Title: UDP-N-acetylglucosamine (entries 1 to 157 of 315)

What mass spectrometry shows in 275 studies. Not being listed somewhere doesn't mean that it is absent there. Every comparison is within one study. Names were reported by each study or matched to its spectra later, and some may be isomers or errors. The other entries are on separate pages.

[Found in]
- liver (Mus musculus): 23 studies
- blood (Homo sapiens): 7 studies
- feces (Mus musculus): 4 studies
- brain (Mus musculus): 4 studies
- bone marrow-derived macrophages (Mus musculus): 4 studies
- cultured cells (Schizosaccharomyces pombe): 4 studies
- head (Drosophila melanogaster): 3 studies
- cultured cells (Escherichia coli): 3 studies
- blood plasma (Homo sapiens): 3 studies
- red blood cells (Homo sapiens): 3 studies
- cultured cells (Klebsiella pneumoniae): 3 studies
- cerebral cortex (Mus musculus): 3 studies
- bone marrow-derived dendritic cells (Mus musculus): 3 studies
- RAW264.7 cells (Mus musculus): 3 studies
- hippocampus (Mus musculus): 3 studies
- longissimus dorsi muscle (Ovis aries): 3 studies
- liver (Rattus norvegicus): 3 studies
- cultured cells (Salmonella enterica): 3 studies
- liver (Eleutheronema tetradactylum): 2 studies
- root (Glycine max): 2 studies
- colon (Homo sapiens): 2 studies
- HepG2 cells (Homo sapiens): 2 studies
- A549 cells (Homo sapiens): 2 studies
- cultured cells (Komagataella phaffii): 2 studies
- intestinal contents (Larimichthys crocea): 2 studies
- tumor-associated macrophages (Mus musculus): 2 studies
- cecal contents (Mus musculus): 2 studies
- liver tumor (Mus musculus): 2 studies
- heart (Mus musculus): 2 studies
- cultured cells (Saccharomyces cerevisiae): 2 studies
- cultured cells (Staphylococcus aureus): 2 studies
- milk (Sus scrofa): 2 studies
- cultured cells (Acidithiobacillus ferrooxidans): 1 study
- cultured cells (Aeromonas veronii): 1 study
- skin (Ahaetulla prasina): 1 study
- skin (Anas platyrhynchos): 1 study
- embryo (Anopheles gambiae): 1 study
- brain (Apis mellifera): 1 study
- hindgut (Apis mellifera): 1 study
- mycelium (Aspergillus fumigatus): 1 study
- leaf (Avena sativa): 1 study
- brain (Bombus terrestris): 1 study
- midgut (Bombyx mori): 1 study
- whole organism (Bombyx mori): 1 study
- Malpighian tubules (Bombyx mori): 1 study
- whole larva (Bombyx mori): 1 study
- liver (Bos taurus): 1 study
- rumen epithelium (Bos taurus): 1 study
- MDBK cells (Bos taurus): 1 study
- mammary epithelial cells (Bos taurus): 1 study
- cultured cells (Candida glabrata): 1 study
- skeletal muscle (Capra hircus): 1 study
- liver (Capra hircus): 1 study
- milk (Capra hircus): 1 study
- Vero cells (Chlorocebus aethiops): 1 study
- cultured cells (Chromochloris zofingiensis): 1 study
- fruit pith (Citrus reticulata): 1 study
- cultured cells (Comamonas testosteroni): 1 study
- sperm (Crassostrea gigas): 1 study
- oocytes (Crassostrea gigas): 1 study
- CHO cells (Cricetulus griseus): 1 study
- hypocotyl (Cucurbita moschata): 1 study
- hindgut (Cyprinus carpio): 1 study
- hindgut (Cyprinus carpio with Aeromonas hydrophila): 1 study
- intestinal contents (Cyprinus carpio): 1 study
- larva (Danio rerio): 1 study
- mycelium (Diaporthe nobilis with Bacillus velezensis): 1 study
- whole body (Drosophila melanogaster): 1 study
- hemolymph (Drosophila melanogaster): 1 study
- muscle (Drosophila melanogaster): 1 study
- gut (Eisenia fetida): 1 study
- brain (Eleutheronema tetradactylum): 1 study
- intestine (Eleutheronema tetradactylum): 1 study
- cultured cells (Euglena gracilis): 1 study
- cultured cells (Fistulifera pelliculosa): 1 study
- mycelium (Fusarium oxysporum): 1 study
- lung (Gallus gallus): 1 study
- lung (Gallus gallus with Avian orthoavulavirus 1): 1 study
- subcutaneous adipose tissue (Gallus gallus domesticus): 1 study
- tuber (Gastrodia elata with Heyndrickxia coagulans): 1 study
- trophozoites (Giardia duodenalis): 1 study
- trophozoites (Giardia duodenalis with Giardia lamblia virus): 1 study
- mycelium (Glomerella cingulata): 1 study
- SiHa cells (Homo sapiens): 1 study
- Ect1/E6E7 cells (Homo sapiens): 1 study
- HEK293 cells (Homo sapiens): 1 study
- liver (Homo sapiens): 1 study
- HONE-1 cells (Homo sapiens): 1 study
- HL-60 cells (Homo sapiens): 1 study
- T47D cells (Homo sapiens): 1 study
- CEM-T4 cells (Homo sapiens): 1 study
- Jurkat cells (Homo sapiens): 1 study
- MOLT-4 cells (Homo sapiens): 1 study
- ED cells (Homo sapiens): 1 study
- MT-4 cells (Homo sapiens): 1 study
- TL-Om1 cells (Homo sapiens): 1 study
- HCCLM3 cells (Homo sapiens): 1 study
- myometrium (Homo sapiens): 1 study
- HAP1 cells (Homo sapiens): 1 study
- colorectal tumor (Homo sapiens): 1 study
- NCI-H28 cells (Homo sapiens): 1 study
- vaginal secretion (Homo sapiens): 1 study
- vagina (Homo sapiens): 1 study
- MDA-MB-231 cells (Homo sapiens): 1 study
- HCT116 cells (Homo sapiens): 1 study
- Huh7 cells (Homo sapiens): 1 study
- H1792 cells (Homo sapiens): 1 study
- U2OS cells (Homo sapiens): 1 study
- endometrial cancer cells (Homo sapiens): 1 study
- diabetic foot ulcer (Homo sapiens with Staphylococcus aureus): 1 study
- left atrial appendage (Homo sapiens): 1 study
- SK-OV-3 cells (Homo sapiens): 1 study
- monocytes (Homo sapiens): 1 study
- CD14+ monocytes (Homo sapiens): 1 study
- seminal plasma (Homo sapiens): 1 study
- platelets (Homo sapiens): 1 study
- A549 cells (Homo sapiens with Alphainfluenzavirus influenzae): 1 study
- podocytes (Homo sapiens): 1 study
- iPSC-derived neurons (Homo sapiens): 1 study
- breast (Homo sapiens): 1 study
- saliva (Homo sapiens): 1 study
- ciPTEC cells (Homo sapiens): 1 study
- Calu-3 cells (Homo sapiens): 1 study
- HEK293T cells (Homo sapiens): 1 study
- THP-1 cells (Homo sapiens): 1 study
- MIA PaCa-2 cells (Homo sapiens): 1 study
- SCC13 cells (Homo sapiens): 1 study
- semen (Homo sapiens): 1 study
- ciPTEC-14.4 cells (Homo sapiens): 1 study
- NCI-H295R cells (Homo sapiens): 1 study
- activated T cells (Homo sapiens): 1 study
- H9 embryonic stem cells (Homo sapiens): 1 study
- regulatory T cells (Homo sapiens): 1 study
- ascending aorta (Homo sapiens): 1 study
- OVCAR-8 cells (Homo sapiens): 1 study
- 786-O cells (Homo sapiens): 1 study
- in vitro-differentiated adipocytes (Homo sapiens): 1 study
- mycelium (Kitasatospora aureofaciens): 1 study
- shoot (Lavandula angustifolia): 1 study
- bud (Lycium barbarum): 1 study
- forewing (Lycorma delicatula): 1 study
- anterior insular cortex (Macaca fascicularis): 1 study
- parietal cortex (Macaca fascicularis): 1 study
- primary visual cortex (Macaca fascicularis): 1 study
- glioblastoma (Mus musculus): 1 study
- lung (Mus musculus): 1 study
- chondrocytes (Mus musculus): 1 study
- brown adipocytes (Mus musculus): 1 study
- sperm (Mus musculus): 1 study
- skin (Mus musculus): 1 study
- blood (Mus musculus): 1 study
- testis (Mus musculus): 1 study
- C2C12 cells (Mus musculus): 1 study
- oral squamous cell carcinoma (Mus musculus): 1 study
- femur (Mus musculus): 1 study
- colon (Mus musculus): 1 study
- hepatocellular carcinoma (Mus musculus): 1 study